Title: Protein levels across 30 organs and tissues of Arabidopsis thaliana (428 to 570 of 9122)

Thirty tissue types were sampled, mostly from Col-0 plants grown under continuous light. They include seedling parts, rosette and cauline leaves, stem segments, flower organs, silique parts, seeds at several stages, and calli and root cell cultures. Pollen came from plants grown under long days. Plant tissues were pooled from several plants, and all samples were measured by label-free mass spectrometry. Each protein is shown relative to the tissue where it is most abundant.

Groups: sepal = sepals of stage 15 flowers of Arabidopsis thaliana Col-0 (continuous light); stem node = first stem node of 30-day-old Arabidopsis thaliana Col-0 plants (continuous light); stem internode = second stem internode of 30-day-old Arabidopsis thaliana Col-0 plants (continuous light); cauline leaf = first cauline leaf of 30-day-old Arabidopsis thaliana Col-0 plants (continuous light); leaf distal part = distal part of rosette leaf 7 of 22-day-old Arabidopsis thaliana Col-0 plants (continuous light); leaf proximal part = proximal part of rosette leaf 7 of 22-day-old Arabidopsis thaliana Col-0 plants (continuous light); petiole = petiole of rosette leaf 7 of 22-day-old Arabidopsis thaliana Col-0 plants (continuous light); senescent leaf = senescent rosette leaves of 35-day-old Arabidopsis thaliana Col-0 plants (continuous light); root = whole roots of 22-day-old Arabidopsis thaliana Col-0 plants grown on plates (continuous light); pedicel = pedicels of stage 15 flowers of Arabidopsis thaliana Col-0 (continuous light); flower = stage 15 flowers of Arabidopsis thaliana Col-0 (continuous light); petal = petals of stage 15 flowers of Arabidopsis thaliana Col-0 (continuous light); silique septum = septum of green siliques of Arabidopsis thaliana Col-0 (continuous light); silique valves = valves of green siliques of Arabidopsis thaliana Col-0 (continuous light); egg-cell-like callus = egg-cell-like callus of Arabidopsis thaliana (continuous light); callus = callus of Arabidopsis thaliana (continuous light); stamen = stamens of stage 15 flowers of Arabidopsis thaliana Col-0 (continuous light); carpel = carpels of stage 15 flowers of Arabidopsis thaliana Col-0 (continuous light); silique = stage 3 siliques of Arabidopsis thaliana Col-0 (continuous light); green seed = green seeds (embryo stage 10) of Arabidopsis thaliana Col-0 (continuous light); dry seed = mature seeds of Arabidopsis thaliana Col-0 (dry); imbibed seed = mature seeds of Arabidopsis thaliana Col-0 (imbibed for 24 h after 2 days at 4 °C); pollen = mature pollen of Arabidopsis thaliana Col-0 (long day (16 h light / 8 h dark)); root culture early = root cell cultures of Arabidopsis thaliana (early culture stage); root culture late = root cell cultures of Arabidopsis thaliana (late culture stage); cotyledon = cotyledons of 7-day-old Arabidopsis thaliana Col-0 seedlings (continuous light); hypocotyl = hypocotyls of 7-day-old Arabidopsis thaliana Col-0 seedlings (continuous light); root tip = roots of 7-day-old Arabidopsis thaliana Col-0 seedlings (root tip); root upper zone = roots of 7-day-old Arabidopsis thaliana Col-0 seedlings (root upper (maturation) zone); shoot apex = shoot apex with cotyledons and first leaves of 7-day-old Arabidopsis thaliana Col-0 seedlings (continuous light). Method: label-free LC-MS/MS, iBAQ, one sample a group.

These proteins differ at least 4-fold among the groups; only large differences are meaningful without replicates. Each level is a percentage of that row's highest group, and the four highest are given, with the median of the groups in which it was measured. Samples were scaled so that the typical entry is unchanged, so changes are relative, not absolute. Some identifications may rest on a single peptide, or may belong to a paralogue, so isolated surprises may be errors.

Probable NADH dehydrogenase [ubiquinone] 1 alpha subcomplex subunit 5, mitochondrial (At5g52840) [Q9FLX7]: pollen (100), dry seed (30), stamen (27), silique septum (23), median of 30 (16); Dihydrolipoyl dehydrogenase 1, mitochondrial (LPD1) [Q9M5K3]: cotyledon (100), silique valves (79), cauline leaf (76), leaf proximal part (72), median of 30 (33); Probable phospholipid hydroperoxide glutathione peroxidase 6, mitochondrial (GPX6) [O48646]: pollen (100), dry seed (89), imbibed seed (79), stamen (35), median of 30 (13); Protein PLASTID TRANSCRIPTIONALLY ACTIVE 16, chloroplastic (PTAC16) [Q9STF2]: cotyledon (100), cauline leaf (93), leaf proximal part (93), leaf distal part (75), median of 30 (5); Glutamate decarboxylase 5 (GAD5) [Q9LSH2]: pollen (100), stamen (21), flower (5), petal (3), median of 29 (<1); Aquaporin PIP1-2 (PIP1-2) [Q06611]: stem internode (100), silique septum (77), stem node (75), leaf proximal part (75), median of 30 (28); Fructose-1,6-bisphosphatase, cytosolic (CYFBP) [Q9MA79]: cotyledon (100), cauline leaf (69), leaf distal part (55), leaf proximal part (51), median of 30 (15); Peroxidase 32 (PER32) [Q9LHB9]: root upper zone (100), root (82), callus (26), senescent leaf (23), median of 30 (6); At4g02140 (At4g02140) [AT4G02140]: pollen (100), stamen (12), flower (2), petal (1), median of 15 (<1); Heat shock 70 kDa protein 4 (HSP70-4) [Q9LHA8]: imbibed seed (100), dry seed (73), root culture early (15), green seed (12), median of 30 (<1).
ATP-dependent zinc metalloprotease FTSH 2, chloroplastic (FTSH2) [O80860]: cotyledon (100), cauline leaf (81), leaf proximal part (73), leaf distal part (68), median of 30 (11); 14-3-3-like protein GF14 phi (GRF4) [P46077]: pollen (100), leaf distal part (37), pedicel (36), stamen (35), median of 30 (24); Co-chaperone protein p23-1 (P23-1) [Q8L7U4]: imbibed seed (100), dry seed (80), root culture early (78), pollen (65), median of 30 (31); Uncharacterized protein (At1g76965) [AT1G76965]: pollen (100), stamen (14), flower (3), petal (1), median of 15 (<1); Pectinesterase/pectinesterase inhibitor 18 (PME18) [Q1JPL7]: callus (100), root culture late (88), root (36), root culture early (30), median of 30 (3); Large ribosomal subunit protein uL2cz/uL2cy (rpl2-A) [P56791]: cotyledon (100), shoot apex (83), leaf proximal part (71), leaf distal part (62), median of 30 (9); LHB1B2 [AT2G34420]: sepal (100), cauline leaf (99), silique valves (90), cotyledon (89), median of 25 (26); Probable 2-oxoacid dependent dioxygenase (GSL-OH) [Q9SKK4]: silique septum (100), silique valves (68), hypocotyl (33), cotyledon (18), median of 30 (4); Large ribosomal subunit protein uL14c (rpl14) [P56792]: cotyledon (100), leaf distal part (74), shoot apex (66), cauline leaf (58), median of 30 (7); Membrane lipoprotein (At5g26692) [AT5G26692]: pollen (100), stamen (11), flower (3), petal (2), median of 10 (<1).
Mitochondrial phosphate carrier protein 3, mitochondrial (MPT3) [Q9FMU6]: pollen (100), senescent leaf (56), silique septum (52), stamen (49), median of 30 (35); CRRSP48 [AT4G20640]: pollen (100), stamen (17), flower (4), petal (3), median of 26 (<1); Thiosulfate sulfurtransferase 16, chloroplastic (STR16) [Q39129]: petiole (100), cotyledon (55), imbibed seed (54), leaf distal part (51), median of 30 (16); Succinate dehydrogenase [ubiquinone] flavoprotein subunit 1, mitochondrial (SDH1-1) [O82663]: pollen (100), stamen (40), silique valves (35), root upper zone (32), median of 30 (21); GDSL esterase/lipase At5g45950 (At5g45950) [Q9FJ41]: petal (100), flower (22), stamen (14), leaf distal part (6), median of 30 (2); Superoxide dismutase [Mn] 1, mitochondrial (MSD1) [O81235]: dry seed (100), imbibed seed (77), senescent leaf (76), pollen (64), median of 30 (35); NADP-dependent malic enzyme 2 (NADP-ME2) [Q9LYG3]: senescent leaf (100), root (69), petiole (53), stem node (46), median of 30 (15); Probable 2,3-bisphosphoglycerate-independent phosphoglycerate mutase 2 (PGM2) [Q9M9K1]: pollen (100), green seed (44), root upper zone (38), stamen (37), median of 30 (25); Glutamate-1-semialdehyde 2,1-aminomutase 2, chloroplastic (GSA2) [Q42522]: cotyledon (100), leaf proximal part (66), shoot apex (63), leaf distal part (60), median of 30 (11); Subtilisin-like protease SBT4.15 (SBT4.15) [Q9LZS6]: pollen (100), stamen (18), flower (3), petal (3), median of 29 (<1).
Large ribosomal subunit protein eL20y (RPL18AB) [P51418]: pollen (100), pedicel (97), shoot apex (78), silique (73), median of 30 (51); MLP-like protein 168 (MLP168) [Q9C7I3]: petal (100), stamen (61), sepal (25), flower (20), median of 30 (<1); Aquaporin PIP2-7 (PIP2-7) [P93004]: petal (100), silique valves (68), stamen (68), sepal (61), median of 30 (26); Copper transport protein CCH (CCH) [O82089]: senescent leaf (100), leaf proximal part (81), silique septum (62), stem node (51), median of 30 (20); Annexin D1 (ANN1) [Q9SYT0]: pollen (100), petiole (84), stem internode (81), root (69), median of 30 (13); EP1-like glycoprotein 2 (At1g78830) [Q9ZVA2]: silique valves (100), senescent leaf (96), cauline leaf (69), silique septum (47), median of 30 (7); Late embryogenesis abundant protein M10 (M10) [O81483]: dry seed (100), imbibed seed (36), root culture early (<1), sepal (<1); Stress-response A/B barrel domain-containing protein At5g22580 (At5g22580) [Q9FK81]: petiole (100), stem internode (67), pedicel (50), stem node (49), median of 29 (11); Phosphorylase superfamily protein (At4g24350) [AT4G24350]: senescent leaf (100), petiole (8), stem node (8), cotyledon (6), median of 29 (1); Protein ADP-ribosyltransferase PARP3 (PARP3) [Q9FK91]: dry seed (100), imbibed seed (93), green seed (8), hypocotyl (<1), median of 30 (<1).
ATP synthase subunit d, mitochondrial (At3g52300) [Q9FT52]: pollen (100), silique septum (50), dry seed (41), stamen (41), median of 30 (18); 3-isopropylmalate dehydratase small subunit 3 (SSU3) [Q9LYT7]: silique septum (100), hypocotyl (27), silique valves (26), cauline leaf (24), median of 30 (9); F9L1.37 (At1g15415) [AT1G15415]: pollen (100), stamen (5), flower (3), sepal (<1), median of 12 (<1); Peroxidase 34 (PER34) [Q9SMU8]: senescent leaf (100), silique valves (78), cauline leaf (53), silique septum (49), median of 30 (14); glucose-6-phosphate 1-epimerase (At4g25900) [AT4G25900]: pollen (100), senescent leaf (75), callus (39), stamen (29), median of 30 (11); Late embryogenesis abundant protein (LEA) family protein (At4g21020) [AT4G21020]: dry seed (100), imbibed seed (53), green seed (11), hypocotyl (<1), median of 18 (<1); Probable pectate lyase 4 (At1g30350) [Q9C8G4]: pollen (100), stamen (21), petal (3), flower (3), median of 25 (<1); Probable fructokinase-1 (At2g31390) [Q9SID0]: pollen (100), callus (91), egg-cell-like callus (86), root (82), median of 30 (20); 1-aminocyclopropane-1-carboxylate oxidase 2 (ACO2) [Q41931]: stamen (100), petal (77), pedicel (37), cotyledon (33), median of 30 (13); Eukaryotic initiation factor 4A-1 (EIF4A1) [P41376]: leaf proximal part (100), pollen (92), imbibed seed (88), dry seed (71), median of 30 (46).
Peptidyl-prolyl cis-trans isomerase CYP19-3 (CYP19-3) [Q38867]: pollen (100), callus (30), root culture early (26), root culture late (21), median of 30 (10); Thioredoxin M1, chloroplastic (At1g03680) [O48737]: cotyledon (100), cauline leaf (83), leaf distal part (56), leaf proximal part (45), median of 30 (13); Serine carboxypeptidase-like 20 (SCPL20) [Q8L7B2]: green seed (100), sepal (17), imbibed seed (14), silique valves (9), median of 30 (<1); Wound-induced basic protein (At3g07230) [AT3G07230]: dry seed (100), pollen (86), green seed (73), imbibed seed (44), median of 30 (15); Translocon-associated protein subunit alpha (At2g21160) [P45434]: dry seed (100), green seed (93), pollen (91), imbibed seed (55), median of 30 (18); Small ribosomal subunit protein uS8z/uS8w (RPS15AA) [P42798]: pollen (100), cotyledon (73), root (66), root culture early (63), median of 30 (42); Large ribosomal subunit protein uL16x (RPL10C) [Q93W22]: pollen (100), root culture early (63), leaf proximal part (62), root culture late (58), median of 30 (34); Defensin-like protein 205 (At3g05730) [Q9M9M3]: cotyledon (100), shoot apex (41), hypocotyl (26), leaf proximal part (17), median of 16 (<1); Fructose-bisphosphate aldolase 1, chloroplastic (FBA1) [Q9SJU4]: cotyledon (100), cauline leaf (70), leaf distal part (63), leaf proximal part (62), median of 30 (8); Oxygen-evolving enhancer protein 1-2, chloroplastic (PSBO2) [Q9S841]: cauline leaf (100), cotyledon (86), leaf proximal part (59), silique valves (55), median of 30 (8).
Plant invertase/pectin methylesterase inhibitor superfamily protein (At2g31425) [AT2G31425]: pollen (100), stamen (15), flower (3), petal (2), median of 24 (<1); Geranylgeranyl diphosphate reductase, chloroplastic (CHLP) [Q9CA67]: cotyledon (100), leaf distal part (79), shoot apex (75), leaf proximal part (73), median of 30 (10); Probable UDP-arabinopyranose mutase 5 (RGP5) [Q9FFD2]: pollen (100), stamen (24), imbibed seed (11), green seed (10), median of 30 (7); Small ribosomal subunit protein bS1c (RPS1) [Q93VC7]: cotyledon (100), shoot apex (72), leaf distal part (70), cauline leaf (58), median of 30 (5); Peptidyl-prolyl cis-trans isomerase CYP19-2 (CYP19-2) [Q9SKQ0]: pollen (100), stamen (24), petal (9), flower (7), median of 30 (2); Pyruvate dehydrogenase E1 component subunit alpha-2, mitochondrial (IAR4) [Q8H1Y0]: pollen (100), root upper zone (43), root (32), root tip (29), median of 30 (13); V-type proton ATPase subunit E2 (VHA-E2) [Q9C9Z8]: pollen (100), stamen (13), flower (3), petal (2), median of 29 (<1); Enoyl-[acyl-carrier-protein] reductase [NADH], chloroplastic (MOD1) [Q9SLA8]: dry seed (100), imbibed seed (71), green seed (67), petal (28), median of 30 (15); Small ribosomal subunit protein eS7x (RPS7C) [Q8LD03]: pollen (100), root culture late (70), root culture early (66), dry seed (61), median of 30 (41); GDSL esterase/lipase At5g33370 (At5g33370) [Q8LB81]: petal (100), sepal (61), stamen (50), silique septum (40), median of 28 (<1).
Sugar transport protein 9 (STP9) [Q9SX48]: pollen (100), stamen (17), flower (4), petal (3), median of 14 (<1); Aconitate hydratase 3, mitochondrial (ACO3) [Q9SIB9]: pollen (100), senescent leaf (84), egg-cell-like callus (59), silique septum (56), median of 30 (32); GDSL esterase/lipase EXL6 (EXL6) [Q93X94]: pollen (100), stamen (30), flower (5), petal (5), median of 30 (<1); MLP-like protein 28 (MLP28) [Q9SSK9]: stem node (100), stem internode (63), stamen (52), hypocotyl (48), median of 30 (7); 3-isopropylmalate dehydratase small subunit 2 (SSU2) [Q9ZW84]: silique septum (100), hypocotyl (22), silique valves (21), cauline leaf (17), median of 30 (<1); Large ribosomal subunit protein uL1z (RPL10AA) [Q8VZB9]: pollen (100), pedicel (43), silique (33), leaf distal part (27), median of 30 (18); Peroxidase 22 (PER22) [P24102]: imbibed seed (100), dry seed (77), root (54), root upper zone (44), median of 30 (<1); Small ribosomal subunit protein uS11c (rps11) [P56802]: leaf proximal part (100), leaf distal part (97), cotyledon (84), shoot apex (69), median of 30 (6); Monodehydroascorbate reductase 1, peroxisomal (MDAR1) [Q9LFA3]: pollen (100), senescent leaf (62), silique valves (58), cauline leaf (48), median of 30 (37); Tubulin beta-6 chain (TUBB6) [P29514]: stem internode (100), stem node (78), petiole (40), leaf distal part (38), median of 30 (14).
Dirigent protein 6 (DIR6) [Q9SUQ8]: root culture late (100), egg-cell-like callus (94), silique valves (61), silique septum (58), median of 30 (11); ACT domain-containing protein ACR11 (ACR11) [Q9FZ47]: cotyledon (100), cauline leaf (77), leaf proximal part (60), leaf distal part (52), median of 30 (5); Endoplasmin homolog (HSP90-7) [Q9STX5]: pollen (100), dry seed (70), imbibed seed (54), green seed (49), median of 30 (29); Glutamine synthetase cytosolic isozyme 1-5 (GLN1-5) [Q8GXW5]: pollen (100), dry seed (38), imbibed seed (36), green seed (14), median of 29 (<1); Reactive Intermediate Deaminase A, chloroplastic (RIDA) [Q94JQ4]: dry seed (100), silique septum (96), senescent leaf (48), leaf proximal part (44), median of 30 (22); Dirigent protein 12 (DIR12) [O82498]: green seed (100), dry seed (4), imbibed seed (3), silique valves (<1), median of 25 (<1); Aldehyde dehydrogenase family 2 member B7, mitochondrial (ALDH2B7) [Q8S528]: pollen (100), stamen (25), stem internode (8), root culture late (6), median of 30 (2); Succinate--CoA ligase [ADP-forming] subunit beta, mitochondrial (At2g20420) [O82662]: pollen (100), senescent leaf (62), silique valves (42), cauline leaf (40), median of 30 (29); Dehydrin HIRD11 (HIRD11) [Q9SLJ2]: root (100), root upper zone (88), stem node (68), stem internode (59), median of 30 (27); Probable pectate lyase 19 (At5g15110) [Q9LFP5]: pollen (100), stamen (17), flower (3), petal (2), median of 23 (<1).
Senescence-specific cysteine protease SAG12 (SAG12) [Q9FJ47]: silique valves (100), senescent leaf (73), sepal (49), silique septum (46), median of 26 (<1); Pathogenesis-related thaumatin superfamily protein (At2g28790) [AT2G28790]: carpel (100), callus (86), flower (74), silique (66), median of 30 (11); Small ribosomal subunit protein eS1y (RPS3AB) [Q42262]: pollen (100), imbibed seed (56), dry seed (55), shoot apex (54), median of 30 (35); (thale cress) hypothetical protein (At1g02700) [AT1G02700]: dry seed (100), imbibed seed (32), green seed (4), hypocotyl (<1), median of 22 (<1); Thioredoxin M2, chloroplastic (TRXM2) [Q9SEU8]: cotyledon (100), cauline leaf (83), leaf proximal part (76), leaf distal part (67), median of 30 (26); Large ribosomal subunit protein uL29z (RPL35A) [Q9SF53]: dry seed (100), pollen (99), green seed (84), pedicel (82), median of 30 (27); Adenine nucleotide alpha hydrolases-like superfamily protein (At2g47710) [AT2G47710]: silique septum (100), silique valves (82), cauline leaf (63), sepal (58), median of 30 (16); Prolyl carboxypeptidase like protein (At4g36195) [AT4G36195]: imbibed seed (100), dry seed (91), silique valves (35), green seed (25), median of 30 (8); Peroxidase 3 (PER3) [O23044]: green seed (100), root (49), root upper zone (48), root tip (42), median of 30 (1); Jacalin-related lectin 22 (JAL22) [O80950]: hypocotyl (100), root (64), root upper zone (49), callus (25), median of 30 (3).
Superoxide dismutase [Cu-Zn] 2, chloroplastic (CSD2) [O78310]: silique valves (100), imbibed seed (99), dry seed (93), sepal (88), median of 30 (30); UDP-glucose 6-dehydrogenase 3 (UGD3) [Q9LF33]: pollen (100), stamen (30), stem internode (19), stem node (14), median of 30 (4); Defensin-like protein 1 (PDF2.3) [Q9ZUL7]: pedicel (100), stem internode (63), senescent leaf (49), hypocotyl (49), median of 26 (25); Large ribosomal subunit protein eL27y (RPL27B) [Q8LCL3]: pollen (100), shoot apex (77), pedicel (73), leaf proximal part (71), median of 30 (42); At2g45180 (At2g45180) [AT2G45180]: cotyledon (100), leaf proximal part (66), senescent leaf (63), shoot apex (59), median of 25 (5); Peroxidase 23 (PER23) [O80912]: root (100), root upper zone (74), callus (71), green seed (19), median of 30 (3); Large ribosomal subunit protein uL1c (RPL1) [Q9LY66]: cotyledon (100), leaf distal part (79), shoot apex (73), leaf proximal part (70), median of 30 (8); Small ribosomal subunit protein uS19y (RPS15C) [Q9FY65]: pollen (100), stamen (21), petal (4), flower (4), median of 27 (<1); Small ribosomal subunit protein eS25y (RPS25B) [Q9SIK2]: pollen (100), imbibed seed (92), green seed (77), dry seed (74), median of 30 (27); Probable fructokinase-4 (At3g59480) [Q9M1B9]: pollen (100), stamen (19), root culture late (7), root culture early (7), median of 30 (<1).
Citrate synthase 2, peroxisomal (CSY2) [Q9LXS6]: pollen (100), stamen (26), dry seed (23), green seed (22), median of 30 (6); PLAT domain-containing protein 2 (PLAT2) [Q9SIE7]: root (100), imbibed seed (98), root upper zone (85), pollen (83), median of 30 (30); Aspartic proteinase A3 (APA3) [Q9XEC4]: imbibed seed (100), dry seed (100), green seed (73), petal (14), median of 30 (1); Ubiquitin-ribosomal protein eS31y fusion protein (RPS27AB) [P59232]: pollen (100), shoot apex (82), leaf distal part (77), cotyledon (69), median of 30 (48); ATPase b'-subunit (At4g32260) [AT4G32260]: cotyledon (100), leaf proximal part (85), leaf distal part (82), cauline leaf (65), median of 30 (6); Defensin-like protein 2 (PDF2.2) [Q39182]: pedicel (100), carpel (69), egg-cell-like callus (60), silique (52), median of 28 (11); Large ribosomal subunit protein eL34x (RPL34C) [Q9LJW6]: green seed (100), root (63), imbibed seed (57), shoot apex (56), median of 30 (32); Peptidyl-prolyl cis-trans isomerase FKBP15-1 (FKBP15-1) [Q38935]: pollen (100), stamen (31), green seed (28), dry seed (28), median of 30 (14); Chlorophyllase-1 (CLH1) [O22527]: senescent leaf (100), cauline leaf (52), petiole (34), silique valves (31), median of 28 (6); Ferredoxin--NADP reductase, leaf isozyme 2, chloroplastic (LFNR2) [Q8W493]: cotyledon (100), cauline leaf (78), leaf proximal part (64), leaf distal part (57), median of 30 (9).
AIG2-like protein A (AIG2LA) [Q9FIX2]: dry seed (100), imbibed seed (98), egg-cell-like callus (3), hypocotyl (<1), median of 25 (<1); Cytochrome c oxidase subunit 6b-1 (COX6B-1) [Q9S7L9]: pollen (100), dry seed (34), silique valves (32), stamen (31), median of 30 (18); Small ribosomal subunit protein uS17z (RPS11A) [P16181]: cotyledon (100), shoot apex (100), pollen (94), leaf proximal part (93), median of 30 (59); Non-specific lipid-transfer protein 10 (LTP10) [Q9LZV9]: callus (100), root upper zone (7), dry seed (7), silique (6), median of 26 (1); AT4G36600: dry seed (100), imbibed seed (25), pollen (18), stamen (2), median of 30 (<1); GDSL esterase/lipase At1g29670 (At1g29670) [Q9C7N4]: leaf proximal part (100), silique valves (97), cauline leaf (70), stem internode (60), median of 30 (13); Fasciclin-like arabinogalactan protein 8 (FLA8) [O22126]: cotyledon (100), leaf distal part (86), leaf proximal part (78), petiole (65), median of 30 (42); (thale cress) hypothetical protein (At1g04290) [AT1G04290]: pollen (100), stamen (7), cotyledon (5), petal (3), median of 30 (1); Pyridoxal 5'-phosphate synthase subunit PDX1.3 (PDX13) [Q8L940]: pollen (100), cotyledon (87), leaf distal part (50), shoot apex (45), median of 30 (18); Triose phosphate/phosphate translocator TPT, chloroplastic (TPT) [Q9ZSR7]: cotyledon (100), leaf proximal part (78), cauline leaf (73), shoot apex (44), median of 30 (13).
ATPase 1, plasma membrane-type (AHA1) [P20649]: pollen (100), stamen (65), cauline leaf (63), silique valves (55), median of 30 (33); Pyruvate, phosphate dikinase 1, chloroplastic (PPDK) [O23404]: pollen (100), silique valves (23), stamen (21), sepal (19), median of 30 (4); UPF0603 protein At1g54780, chloroplastic (At1g54780) [Q9ZVL6]: cauline leaf (100), cotyledon (80), leaf proximal part (80), senescent leaf (63), median of 30 (14); AT5G14030: imbibed seed (100), dry seed (75), green seed (58), pollen (44), median of 30 (14); Small ribosomal subunit protein uS9z (RPS16A) [Q9SK22]: pollen (100), shoot apex (79), root culture early (73), root upper zone (64), median of 30 (42); Defensin-like protein 151 (LCR17) [Q9T0E3]: pollen (100), stamen (17), flower (5), petal (3), median of 12 (<1); Large ribosomal subunit protein P2x (RPP2C) [Q9LH85]: pollen (100), carpel (69), root culture early (62), silique (60), median of 30 (18); Profilin-2 (PRF2) [Q42418]: stem internode (100), leaf distal part (92), silique valves (89), stem node (88), median of 30 (41); Reticulon-like protein B1 (RTNLB1) [Q9SUR3]: dry seed (100), pollen (72), green seed (52), pedicel (42), median of 30 (23); Thylakoid lumenal 19 kDa protein, chloroplastic (At3g63540) [P82658]: cotyledon (100), cauline leaf (81), leaf proximal part (70), leaf distal part (67), median of 30 (13).
Gamma-glutamyl peptidase 1 (GGP1) [Q9M0A7]: silique septum (100), petiole (37), senescent leaf (35), hypocotyl (34), median of 30 (9); Uncharacterized protein At5g02240 (At5g02240) [Q94EG6]: dry seed (100), imbibed seed (90), green seed (46), cotyledon (43), median of 30 (15); Laccase-15 (TT10) [Q84J37]: green seed (100), imbibed seed (47), dry seed (47), silique septum (3), median of 29 (<1).